## Positive-mode LC-MS metabolites of enthesis interstitial fluid from sham-operated wild-type mice

The enthesis is the specialised junction where tendon or ligament inserts into bone. In wild-type mice given a sham operation, fluid was collected from the dissected enthesis by low-speed centrifugation through a strainer. It was analysed by untargeted reverse-phase LC-MS in positive ion mode, which favours amines, acylcarnitines and many lipids.

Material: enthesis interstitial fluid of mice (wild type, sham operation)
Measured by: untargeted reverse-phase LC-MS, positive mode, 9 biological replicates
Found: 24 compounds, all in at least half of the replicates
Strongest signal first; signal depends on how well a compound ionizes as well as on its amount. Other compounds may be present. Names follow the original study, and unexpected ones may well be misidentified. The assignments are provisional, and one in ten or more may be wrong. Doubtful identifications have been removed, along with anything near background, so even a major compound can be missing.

| rank | molecule |
| --- | --- |
| 1 | CAR 2:0 |
| 2 | Carnitine |
| 3 | CAR 14:0 |
| 4 | MG 18:2 |
| 5 | CAR 6:0 |
| 6 | 1-Methylhistamine |
| 7 | 5'-Methylthioadenosine |
| 8 | CAR 4:0 |
| 9 | CAR 18:1 |
| 10 | MG 16:0 |
| 11 | LPC O-16:0 |
| 12 | Spermidine |
| 13 | PC 18:0_18:2 |
| 14 | PC 16:0_18:1 |
| 15 | CAR 16:0 |
| 16 | CAR 10:0 |
| 17 | ADP |
| 18 | LPC 20:4 |
| 19 | Cholesterol |
| 20 | Stearoyl ethanolamide |
| 21 | CAR 18:2 |
| 22 | Oleoyl ethanolamide |
| 23 | LPC 18:1 |
| 24 | LPC 16:1 |

Carnitine and acylcarnitines of many chain lengths, led by acetylcarnitine, make up much of the list. Monoacylglycerols, lysophosphatidylcholines and the polyamine spermidine with its by-product 5'-methylthioadenosine are also detected.